# Metabolites of control MDA-MB-231 human triple-negative breast cancer cells (HILIC, negative ion mode)

MDA-MB-231 is a human triple-negative breast cancer cell line. These are the negative-control (non-targeting) cells from a study that knocked out ARID1A, a subunit of the SWI/SNF chromatin-remodelling complex, to ask how its loss rewires arginine metabolism and promotes bone metastasis. The cells were grown for 48 hours, harvested, and extracted with cold methanol/acetonitrile/water for untargeted LC-MS analysis on a HILIC column in negative ion mode.

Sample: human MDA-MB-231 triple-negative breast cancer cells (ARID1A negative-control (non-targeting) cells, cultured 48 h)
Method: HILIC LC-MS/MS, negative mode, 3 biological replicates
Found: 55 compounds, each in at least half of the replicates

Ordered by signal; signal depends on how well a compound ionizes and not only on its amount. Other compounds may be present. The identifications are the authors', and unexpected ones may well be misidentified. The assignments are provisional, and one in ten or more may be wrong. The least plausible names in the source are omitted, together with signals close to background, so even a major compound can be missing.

Rank	Metabolite
1	PG 18:1_18:1
2	Cholesterol sulfate
3	Lactic acid
4	Stearic acid
5	PE P-16:0/22:6
6	Citric acid
7	Myristic acid
8	Palmitoleic acid
9	Pyruvic acid
10	3-Methyl-2-oxovaleric acid
11	Malic acid
12	Arachidonic acid
13	Pyroglutamic acid
14	FA 20:1
15	PI 16:0_20:3
16	PS 18:0_18:2
17	Uracil
18	PE 16:0_20:4
19	PS 18:0_20:4
20	PE P-18:0/18:1
21	FA 22:4
22	FA 20:2
23	PE 16:0_18:1
24	FA 22:6
25	Pantothenic acid
26	AMP
27	PE O-16:0/18:1
28	Caprylic acid
29	FA 24:1
30	Glycerophosphoethanolamine
31	3-Phosphoglyceric acid
32	myo-Inositol
33	SM 32:1;O2
34	Xanthine
35	2-Oxoglutaric acid
36	Glucose 6-phosphate
37	UDP-glucose
38	Capric acid
39	cis-Aconitic acid
40	UDP-N-acetylglucosamine
41	PA 16:0_18:1
42	PA 18:1_18:1
43	Alanine
44	CMP-N-acetylneuraminic acid
45	PA 16:0_18:2
46	Fumaric acid
47	Orotic acid
48	Deoxyuridine
49	N-Acetylalanine
50	N-Acetylglucosamine 6-phosphate
51	PE 18:0_22:6
52	Glycine
53	2-Aminobutyric acid
54	UDP-glucuronic acid
55	Pseudouridine

Negatively charged lipids rank near the top, including phosphatidylglycerol, cholesterol sulfate and free fatty acids, together with lactate and pyruvate from glycolysis. Several TCA-cycle acids are also detected: citrate, malate, 2-oxoglutarate, cis-aconitate and fumarate. Nucleotide sugars such as UDP-glucose, UDP-N-acetylglucosamine and CMP-sialic acid point to active glycosylation.